## Kidney metabolites in mice treated with roxadustat (FG4592) or vehicle 21 days after unilateral renal ischemia-reperfusion

Adult male C57BL/6 mice had the right renal pedicle clamped for 45 minutes and then released, which models acute kidney injury that progresses toward chronic kidney disease with fibrosis. From day 3 after surgery the mice received daily intraperitoneal roxadustat (FG4592, 10 mg/kg) or vehicle. Roxadustat, used clinically against anemia, inhibits the prolyl hydroxylases that mark hypoxia-inducible factor (HIF) for degradation, so HIF is stabilized. Kidneys were collected on day 21 and profiled by untargeted reversed-phase LC-MS in negative ion mode.

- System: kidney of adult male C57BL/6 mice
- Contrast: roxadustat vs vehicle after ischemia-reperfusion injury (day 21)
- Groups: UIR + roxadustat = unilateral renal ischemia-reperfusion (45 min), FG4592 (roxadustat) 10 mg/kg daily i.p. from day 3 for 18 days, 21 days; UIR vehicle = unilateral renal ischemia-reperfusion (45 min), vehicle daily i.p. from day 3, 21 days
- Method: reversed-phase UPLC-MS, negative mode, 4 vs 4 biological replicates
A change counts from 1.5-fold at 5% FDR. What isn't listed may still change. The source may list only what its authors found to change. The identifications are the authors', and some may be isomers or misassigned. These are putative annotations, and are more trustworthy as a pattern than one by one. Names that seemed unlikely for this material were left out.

Of 29 compounds tested, 1 was higher and none lower in “UIR + roxadustat” than in “UIR vehicle”.

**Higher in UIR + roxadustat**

| Compound | Fold change | q |
| --- | --- | --- |
| Docosapentaenoic acid | 4.8× | 0.01 |

Docosapentaenoic acid was about 4.8-fold higher in roxadustat-treated kidneys than in vehicle-treated kidneys. Its level in vehicle-treated injured kidneys was close to that in sham-operated kidneys, so the difference comes with the drug and not with the injury. Identifications in this untargeted survey rest on database matching.